## Lipid composition of backfat from finishing pigs (Sus scrofa) on a control diet (rows 1–132 of 265)

Subcutaneous backfat was taken between the 11th and 13th ribs of finishing pigs fed a conventional diet for 55 days, then profiled by targeted lipidomics. Backfat is adipose tissue, so it consists mainly of stored triglycerides, with smaller amounts of membrane phospholipids, free fatty acids and sphingolipids.

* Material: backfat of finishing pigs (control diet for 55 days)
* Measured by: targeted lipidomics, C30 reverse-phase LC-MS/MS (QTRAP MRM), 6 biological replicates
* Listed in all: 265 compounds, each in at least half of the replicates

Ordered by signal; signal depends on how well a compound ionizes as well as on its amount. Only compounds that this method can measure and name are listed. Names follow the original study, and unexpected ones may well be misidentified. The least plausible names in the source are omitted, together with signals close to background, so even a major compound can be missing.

* TG 16:0_18:0_18:1
* TG 18:0_18:1_18:1
* TG 16:0_18:1_18:1
* TG 16:0_18:0_18:2
* TG 18:0_18:0_18:1
* TG 18:0_18:1_18:2
* TG 18:1_18:1_18:1
* TG 16:0_18:1_18:2
* TG 16:0_16:1_18:2
* TG 18:1_18:1_18:2
* TG 16:1_18:1_18:2
* TG 16:1_16:1_18:1
* TG 16:0_18:2_18:2
* TG 16:0_16:0_18:1
* FA 18:1
* TG 16:1_18:1_18:1
* TG 16:1_18:2_18:2
* TG 18:1_18:2_18:2
* TG 16:0_16:1_18:1
* TG 16:1_16:1_18:2
* TG 16:0_18:1_20:1
* TG 16:0_18:1_20:2
* TG 17:1_18:0_18:1
* TG 18:1_18:2_18:3
* TG 17:1_18:1_18:1
* TG 16:1_18:1_18:3
* TG 16:0_16:0_16:1
* Stearic acid
* TG 14:0_16:1_18:1
* TG 14:0_18:0_18:1
* FA 18:2
* TG 16:0_18:1_20:4
* TG 14:0_16:0_18:1
* TG 18:1_18:1_20:1
* TG 18:2_18:2_18:3
* TG 14:0_16:0_18:2
* TG 16:0_18:0_20:1
* Palmitic acid
* TG 18:1_18:2_20:2
* TG 16:0_18:2_18:3
* TG 14:0_18:2_18:2
* TG 16:0_16:1_16:1
* TG 14:0_18:0_18:2
* TG 17:1_18:1_18:2
* PE O-18:1_18:2
* TG 14:0_16:1_18:2
* TG 12:0_16:0_18:1
* TG 18:1_18:2_20:1
* TG 17:0_18:1_18:1
* TG 16:0_17:1_18:1
* TG 16:0_16:0_16:0
* TG 16:0_17:0_18:1
* TG 17:0_18:0_18:1 [found in 5 of 6]
* TG 18:0_18:1_20:1
* TG 18:0_18:2_20:1
* TG 17:0_18:1_18:2
* PE 18:0_18:2
* PC 18:0_18:2
* PE O-18:1_20:4
* Heptadecanoic acid
* TG 14:0_16:0_16:1
* Myristic acid
* Pentadecanoic acid
* Capric acid
* PC 18:0_18:1
* TG 14:0_16:0_18:0
* PI 18:0_20:4
* FA 20:1
* FA 20:2
* PE O-16:1_20:4
* TG 14:0_16:0_16:0
* DG 16:0_18:1
* FA 17:1
* TG 15:0_18:1_18:2
* PE 18:1_18:1
* PE 18:0_18:1
* TG 15:0_16:0_18:1
* TG 16:0_16:1_18:3
* TG 15:0_16:0_18:2
* PE 18:1_18:2
* DG 18:1_18:1
* PE 18:0_20:4
* LPI 18:0
* DG 16:0_18:2
* PE O-18:1_18:1
* DG 16:0_18:0
* PC 14:0_18:1
* FA 18:3
* PC 18:1_18:2
* Behenic acid
* PC 16:0_18:1
* FA 16:1
* PS 18:0_18:2
* PC 18:1_18:1
* DG 18:1_18:2
* PC 16:0_16:0
* DG 18:0_18:0
* DG 16:0_16:0
* FA 22:4
* DG 18:2_18:2
* PE P-18:1_18:2
* PE O-16:1_18:1
* PC 18:0_20:4
* TG 12:0_14:0_18:1
* FA 20:3
* DG 18:0_18:1
* DG 18:0_18:2
* PE 16:0_18:2
* PI 18:1_20:4
* PC 18:2_18:2
* PE 16:0_18:1
* FA 22:5
* PE P-18:1_20:4
* PS 18:0_18:1
* PE 18:2_18:2
* PC 16:0_18:0
* PI 18:0_20:3
* PE O-18:0_20:4
* PG 18:1_18:1
* LPE 18:2
* PC O-16:1_20:4
* PG 18:0_18:1
* PC O-18:1_18:2
* PE 16:0_20:4
* DG 16:1_18:1
* Lignoceric acid
* PC 16:0_20:4
* PC 18:0_20:3
* PE 18:0_22:4
* MG 18:0
* LPC 18:2
* PE P-18:1_18:1

Triglycerides built from palmitic (16:0), stearic (18:0) and oleic (18:1) acyl chains dominate the top of the list, as expected for pig adipose tissue. Free oleic, stearic and palmitic acids also rank high, while glycerophospholipids and ceramides appear further down.